# FA 16:1

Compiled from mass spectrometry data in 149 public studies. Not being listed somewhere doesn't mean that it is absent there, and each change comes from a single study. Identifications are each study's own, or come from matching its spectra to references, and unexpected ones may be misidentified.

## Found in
* blood serum (Homo sapiens)  13 studies
* feces (Mus musculus)  7 studies
* blood serum (Mus musculus)  7 studies
* heart (Mus musculus)  7 studies
* blood plasma (Homo sapiens)  4 studies
* liver (Mus musculus)  3 studies
* cultured cells (Emiliania huxleyi)  2 studies
* cecal contents (Gallus gallus)  2 studies
* HCT116 cells (Homo sapiens)  2 studies
* cecal contents (Mus musculus)  2 studies
* blood plasma (Mus musculus)  2 studies
* colon contents (Mus musculus)  2 studies
* colon (Mus musculus)  2 studies
* brain (Mus musculus)  2 studies
* cultured cells (Acinetobacter baumannii)  1 study
* salivary gland (Aedes aegypti)  1 study
* cultured cells (Alexandrium sp.)  1 study
* cultured cells (Amphidinium sp.)  1 study
* skin (Anas platyrhynchos)  1 study
* root (Arabidopsis thaliana)  1 study
* mycelium (Aspergillus fumigatus)  1 study
* coelomic fluid (Azumapecten farreri)  1 study
* jejunum (Bos grunniens)  1 study
* jejunum (Bos grunniens with Escherichia coli)  1 study
* jejunum (Bos grunniens with Escherichia coli with Pediococcus pentosaceus)  1 study
* cultured cells (Candida glabrata)  1 study
* shoot apical meristem (Carica papaya)  1 study
* cultured cells (Chaetoceros sp.)  1 study
* cultured cells (Chlamydomonas reinhardtii)  1 study
* sperm (Crassostrea gigas)  1 study
* oocytes (Crassostrea gigas)  1 study
* CHO cells (Cricetulus griseus)  1 study
* hindgut (Cyprinus carpio)  1 study
* hindgut (Cyprinus carpio with Aeromonas hydrophila)  1 study
* bulbil (Dioscorea polystachya)  1 study
* cultured cells (Ditylum sp.)  1 study
* cultured cells (Dunaliella sp.)  1 study
* cultured cells (Emiliania huxleyi with Emiliania huxleyi virus)  1 study
* liver (Gallus gallus)  1 study
* subcutaneous adipose tissue (Gallus gallus domesticus)  1 study
* blood (Homo sapiens)  1 study
* HONE-1 cells (Homo sapiens)  1 study
* HCCLM3 cells (Homo sapiens)  1 study
* colorectal tumor (Homo sapiens)  1 study
* HepG2 cells (Homo sapiens)  1 study
* nasal lavage fluid (Homo sapiens)  1 study
* iPSC-derived neural cells (Homo sapiens)  1 study
* HEK293T cells (Homo sapiens)  1 study
* skeletal muscle (Homo sapiens)  1 study
* heart left ventricle (Homo sapiens)  1 study
* diabetic foot ulcer (Homo sapiens with Staphylococcus aureus)  1 study
* tear fluid (Homo sapiens)  1 study
* N/TERT-1 cells (Homo sapiens)  1 study
* 786-O xenograft tumor (Homo sapiens with Mus musculus)  1 study
* Hep3B cells (Homo sapiens)  1 study
* A2780/DDP cells (Homo sapiens)  1 study
* lung (Homo sapiens)  1 study
* saliva (Homo sapiens)  1 study
* esophageal squamous cell carcinoma cells (Homo sapiens)  1 study
* brain organoids (Homo sapiens)  1 study
* neuroepithelial stem cells (Homo sapiens)  1 study
* colorectum (Homo sapiens)  1 study
* corpus callosum (Homo sapiens)  1 study
* PANC-1 cells (Homo sapiens)  1 study
* SW1990 cells (Homo sapiens)  1 study
* synovial fluid (Homo sapiens)  1 study
* bud (Lycium barbarum)  1 study
* bone marrow-derived dendritic cells (Mus musculus)  1 study
* gastrocnemius muscle (Mus musculus)  1 study
* epidermis (Mus musculus)  1 study
* enthesis interstitial fluid (Mus musculus)  1 study
* tumor-associated macrophages (Mus musculus)  1 study
* heart left ventricle (Mus musculus)  1 study
* bone marrow-derived osteoclasts (Mus musculus)  1 study
* RAW264.7 cells (Mus musculus)  1 study
* hepatocellular carcinoma (Mus musculus)  1 study
* skin wound (Mus musculus)  1 study
* skin (Mus musculus)  1 study
* tear fluid (Mus musculus)  1 study
* inner ear (Mus musculus)  1 study
* brown adipose tissue (Mus musculus)  1 study
* kidney (Mus musculus)  1 study
* cerebral cortex (Mus musculus)  1 study
* retina (Mus musculus)  1 study
* blood serum (Mus musculus with Babesia microti)  1 study
* articular cartilage (Mus musculus)  1 study
* longissimus dorsi muscle (Oryctolagus cuniculus)  1 study
* rumen fluid (Ovis aries)  1 study
* colonic contents (Ovis aries)  1 study
* longissimus dorsi muscle (Ovis aries)  1 study
* cultured cells (Pasteurella multocida)  1 study
* cultured cells (Phaeodactylum tricornutum)  1 study
* leaf (Piper sarmentosum)  1 study
* flower (Piper sarmentosum)  1 study
* fruit (Piper sarmentosum)  1 study
* root (Piper sarmentosum)  1 study
* stem (Piper sarmentosum)  1 study
* cultured cells (Prymnesium sp.)  1 study
* cultured cells (Pseudomonas aeruginosa)  1 study
* esophagus (Rattus norvegicus)  1 study
* feces (Rattus norvegicus)  1 study
* kidney (Rattus norvegicus)  1 study
* blood serum (Rattus norvegicus)  1 study
* cecal contents (Rattus norvegicus)  1 study
* blood plasma (Rattus norvegicus)  1 study
* cultured cells (Saccharomyces cerevisiae)  1 study
* cultured cells (Salmonella enterica)  1 study
* cultured cells (Streptomyces virginiae)  1 study
* blood serum (Sus scrofa)  1 study
* backfat (Sus scrofa)  1 study
* jejunum (Sus scrofa)  1 study
* liver (Sus scrofa)  1 study
* cultured cells (Synechococcus sp.)  1 study
* larva (Tenebrio molitor)  1 study
* cultured cells (Thalassiosira sp.)  1 study

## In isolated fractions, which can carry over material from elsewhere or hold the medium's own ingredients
* cultured cells, culture medium (Enterococcus faecium)  1 study
* cultured cells, membranes (Escherichia coli)  1 study
* cultured cells, membranes (Fusobacterium nucleatum)  1 study
* cultured cells, membranes (Fusobacterium varium)  1 study
* root, root exudate (Gardenia jasminoides)  1 study
* root exudate (Haloxylon ammodendron)  1 study
* Huh7 cells, Golgi apparatus (Homo sapiens)  1 study
* PANC-1 cells, culture medium (Homo sapiens)  1 study
* skin surface, fingerprint residue (Homo sapiens)  1 study
* U251 cells, endoplasmic reticulum (Homo sapiens)  1 study
* U251 cells, Golgi apparatus (Homo sapiens)  1 study
* brain, Golgi apparatus (Homo sapiens)  1 study
* cultured cells, culture medium (Lacticaseibacillus rhamnosus)  1 study
* cultured cells, culture medium (Limosilactobacillus fermentum)  1 study
* cultured cells, culture medium (Rhizopus microsporus)  1 study
* root exudate, root exudates (Zostera marina with Sulfitobacter alexandrii)  1 study

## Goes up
* mycelium of Streptomyces strain KH13 (Streptomyces virginiae) scraped from CPDA plates | confrontation culture with fungal pathogen vs KH13 grown alone | 3.6x (n=3)
* SV40 large T-immortalized mouse embryonic fibroblasts | erastin (8 h) vs DMSO | 1.5x (n=3)
* left ventricular myocardium of male C57BL/6J mice | myocardial ischemia-reperfusion (infarct border zone) vs sham | 1.6x (n=8)
* kidney of Sprague-Dawley rats | podophyllotoxin (20 mg/kg/day) vs control | 1.8x (n=7)
* liver of 90-week-old Rhode Island Red hens | mild to moderate hepatic steatosis vs healthy liver | 1.6x (n=7)
* liver of 90-week-old Rhode Island Red hens | severe hepatic steatosis vs healthy liver | 1.8x (n=7)
* endoplasmic reticulum isolated from human U251 glioma cells | IDH1 R132H vs wild-type IDH1 | 2.1x (n=4)

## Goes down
* blood serum of mice | ketogenic diet vs control purified diet, at baseline (0 h) | 2.7x (n=5)
* blood serum of mice | ketogenic diet vs chow, at baseline (0 h) | 2.5x (n=5)
* blood serum of adults | end-stage renal disease vs healthy | 2x (n=68)
* interscapular brown adipose tissue of mice | high-MUFA diet vs low-fat diet, both at room temperature | 1.6x (n=5)
* colon tissue of male C57BL/6 mice | DSS-induced colitis vs healthy control | 2.4x (n=6)
* Saccharomyces cerevisiae FY1679 cells from chemostat cultures | growth rate 0.2/h vs 0.1/h, both phosphate-limited | 1.5x (n=3)
* SV40 large T-immortalized mouse embryonic fibroblasts | A769662 (8 h) vs DMSO | 1.7x (n=3)
* SV40 large T-immortalized mouse embryonic fibroblasts | A769662 plus erastin vs erastin alone (8 h) | 1.8x (n=3)
* SV40 large T-immortalized mouse embryonic fibroblasts | TOFA (8 h) vs DMSO | 2.3x (n=3)
* SV40 large T-immortalized mouse embryonic fibroblasts | TOFA plus erastin vs erastin alone (8 h) | 2.6x (n=3)
* human tear fluid collected on Schirmer strips | dry eye disease vs healthy | 5.6x (n=3)